== Lipid-related and other metabolites in healthy liver of laying hens (Gallus gallus), reversed-phase profiling ==

Healthy livers, with almost no lipid droplets on histology, were taken from 90-week-old Rhode Island Red hens. The birds came from a caged flock fed a corn-based diet. Less polar metabolites were quantified by targeted reversed-phase LC-MS/MS in multiple reaction monitoring mode, including fatty acids, lysophospholipids, acylcarnitines and bile acids.

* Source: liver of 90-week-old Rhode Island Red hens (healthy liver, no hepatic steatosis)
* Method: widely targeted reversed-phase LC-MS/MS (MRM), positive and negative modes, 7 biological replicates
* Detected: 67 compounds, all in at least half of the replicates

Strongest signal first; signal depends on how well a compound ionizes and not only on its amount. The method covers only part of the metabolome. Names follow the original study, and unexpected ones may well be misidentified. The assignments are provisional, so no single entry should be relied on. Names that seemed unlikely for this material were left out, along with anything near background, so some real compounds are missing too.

rank,compound
1,Glycerol 3-phosphate
2,FA 16:1
3,LPE 16:0
4,LPE 20:4
5,LPE 18:1
6,Palmitic acid
7,LPC O-16:0
8,Argininosuccinic acid
9,CAR 18:1
10,UDP-glucose
11,"N6,N6,N6-Trimethyllysine"
12,LPC O-18:1
13,Indolelactic acid
14,FA 18:2
15,Glu-Leu
16,Ribulose 5-phosphate
17,LPE 18:0
18,N-Acetylglucosamine 1-phosphate
19,LPE 22:5
20,CAR 16:0
21,CAR 18:2
22,LPE 22:6
23,Glu-Tyr
24,CAR 4:0
25,Ser-Phe
26,Docosahexaenoic acid
27,Phe-Glu
28,"12,13-DiHOME"
29,Arachidonic acid
30,LPE 16:1
31,Chenodeoxycholic acid
32,Ser-Leu
33,CAR 16:1
34,Ile-Asp
35,LPE 22:4
36,LPC O-18:0
37,CAR 14:0
38,5-Hydroxyindoleacetic acid
39,N-Acetylphenylalanine
40,Cholic acid
41,Taurochenodeoxycholic acid
42,CAR 14:1
43,Ile-Lys
44,LPE 20:3
45,Lauric acid
46,LPA 16:0
47,LPA 18:1
48,CAR 10:0
49,Saccharopine
50,Asp-Tyr
51,2-Hydroxyglutaric acid
52,EPA
53,Indole-3-acetic acid
54,LPA 18:0
55,ADP-ribose
56,CAR 14:2
57,FMN
58,Sphingosine
59,N-Acetylmethionine
60,1-Methyladenosine
61,Deoxyuridine
62,FA 18:3
63,15-HETE
64,12-HETE
65,FA 20:2
66,FA 20:3
67,Myristic acid

Glycerol 3-phosphate, free fatty acids and lysophosphatidylethanolamines dominate the signal, alongside long-chain acylcarnitines and ether-linked lysophosphatidylcholines. Chenodeoxycholic, cholic and taurochenodeoxycholic acids are among the bile acids detected. Signal in this assay depends on each compound's response, so ranks are not concentrations.